Fecal metabolites of Saccharomyces boulardii-treated mice with cerulein-induced acute pancreatitis (positive-mode LC-MS)

Saccharomyces boulardii is a probiotic yeast, a variety of baker's yeast used against diarrhoeal disorders. Mice given this yeast then had acute pancreatitis induced with cerulein, a cholecystokinin analogue that injures pancreatic acinar cells at high doses. Their feces were profiled by untargeted reverse-phase LC-MS in positive ion mode.

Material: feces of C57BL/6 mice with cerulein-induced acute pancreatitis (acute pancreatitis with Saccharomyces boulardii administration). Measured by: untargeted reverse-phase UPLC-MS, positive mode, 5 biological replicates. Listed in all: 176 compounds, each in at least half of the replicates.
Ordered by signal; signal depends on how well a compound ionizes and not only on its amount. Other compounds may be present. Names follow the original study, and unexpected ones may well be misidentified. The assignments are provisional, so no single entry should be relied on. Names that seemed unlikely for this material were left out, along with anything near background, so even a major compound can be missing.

1. LPC 16:0
2. LPE 16:0
3. Leucine
4. LPC 18:1
5. 12-Ketolithocholic acid
6. Phenylalanine
7. LPE 18:1
8. Glutamic acid
9. Deoxycholic acid
10. Hypoxanthine
11. Choline
12. Proline
13. Deoxyguanosine
14. Xanthine
15. LPE 18:2
16. Citrulline
17. Thymidine
18. Stercobilin
19. LPE 16:1
20. LPC 16:1
21. Thiamine
22. Picolinic acid
23. 9,10-DiHOME
24. Deoxyadenosine
25. MG 18:2
26. Imidazolepropionic acid
27. Sphinganine
28. Kynurenic acid
29. Palmitoylethanolamide
30. Pyropheophorbide a
31. MG 18:1
32. CAR 18:1
33. Cytidine
34. Deoxycytidine
35. 12-Ketochenodeoxycholic acid
36. Pinitol
37. Adenosine
38. Taurocholic acid
39. Soyasaponin I
40. beta-Muricholic acid
41. Leu-Tyr
42. Carnitine
43. Phe-Pro
44. Deoxyuridine
45. Urocanic acid
46. Pyroglutamic acid
47. Gly-Pro
48. Taurohyocholic acid
49. Pro-Ala
50. Daidzein
51. N-Acetylneuraminic acid
52. Gly-Ile
53. CAR 16:0
54. Val-Leu
55. Ile-Glu
56. 9-OxoODE
57. Val-Ala
58. Leu-Lys
59. Pyridoxamine
60. Pro-Thr
61. Val-Phe
62. GABA
63. LPC 22:6
64. Val-Val
65. Leu-Phe
66. Leu-Val
67. 4-Aminobenzoic acid
68. Ala-Ile
69. N-Acetylputrescine
70. LPC 20:3
71. Docosahexaenoic acid
72. Glu-Leu
73. Pro-Glu
74. Thr-Val
75. Gln-Leu
76. CAR 4:0;OH
77. Ser-Leu
78. Asn-Ile
79. Enterolactone
80. Biliverdin
81. Gly-Phe
82. Riboflavin
83. Ile-Gly
84. 7-Methylguanine
85. Glycodeoxycholic acid
86. N-Acetylcadaverine
87. Leu-Thr
88. Taurine
89. Equol
90. Thr-Phe
91. Thr-Ile
92. Sorbitol
93. Pyridoxal
94. N6,N6,N6-Trimethyllysine
95. Met-Pro
96. Creatinine
97. Thr-Glu
98. Arg-Leu
99. Ornithine
100. LPE 22:6
101. 5'-Methylthioadenosine
102. Ile-Ala
103. Pheophorbide A
104. Arginine
105. MG 18:0
106. 5-Acetamidovaleric acid
107. Uric acid
108. 1-Methyladenine
109. LPC 20:4
110. CAR 2:0
111. Methionine sulfoxide
112. Xanthurenic acid
113. N1,N12-Diacetylspermine
114. Phosphate
115. Asp-Ile
116. Phe-Gly
117. Asp-Thr
118. Glucosamine
119. Ile-Trp
120. Asp-Val
121. Ile-Arg
122. Asn-Val
123. Glu-Ile
124. Phe-Thr
125. Met-Gly
126. Indole-3-propionic acid
127. Lys-Gly
128. Gly-Trp
129. Lys-Tyr
130. Asn-Phe
131. 1-Methylnicotinamide
132. Campesterol
133. Ala-Phe
134. Biotin
135. Asn-Leu
136. CAR 12:0
137. Phe-Lys
138. Glu-Gly
139. Phe-Phe
140. CAR 3:0
141. MG 16:0
142. Putrescine
143. DG 16:0_16:1
144. Docosapentaenoic acid
145. Thr-Tyr
146. 7,12-Diketolithocholic acid
147. 1-Methyladenosine
148. Phe-Arg
149. Tyr-Val
150. N1-Acetylspermine
151. Asn-Tyr
152. Ser-Met
153. Pro-Ile
154. S-Adenosylmethionine
155. 1-Methylguanosine
156. CAR 5:0
157. Trp-Leu
158. Phe-Tyr
159. CAR 14:1
160. Kynurenine
161. Tyr-Ile
162. Cadaverine
163. Met-Phe
164. FA 20:3
165. CAR 4:0
166. Hyodeoxycholic acid
167. 4-Guanidinobutanoic acid
168. Ala-Trp
169. CAR 6:0
170. Gln-Tyr
171. Glu-Phe
172. 1-Methylxanthine
173. Indolelactic acid
174. Trimethylamine N-oxide
175. Gly-Asn
176. Glycocholic acid

LPC 16:0 and LPE 16:0 lead the list, followed by leucine, LPC 18:1, the secondary bile acid 12-ketolithocholic acid and phenylalanine. Purine bases and nucleosides (hypoxanthine, xanthine, deoxyguanosine) and the pyrimidine nucleoside thymidine also rank high. Feces of treated animals carry the administered yeast and its metabolites as well as host and bacterial material.